**Maculosin**

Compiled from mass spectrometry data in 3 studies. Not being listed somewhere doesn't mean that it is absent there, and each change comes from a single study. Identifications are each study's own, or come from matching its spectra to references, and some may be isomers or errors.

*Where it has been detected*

• cultured cells (Bacillus siamensis); 1 study
• cultured cells (Streptomyces ambofaciens); 1 study

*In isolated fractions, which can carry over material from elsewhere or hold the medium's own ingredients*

• flower, culture medium (Dendrobium officinale); 1 study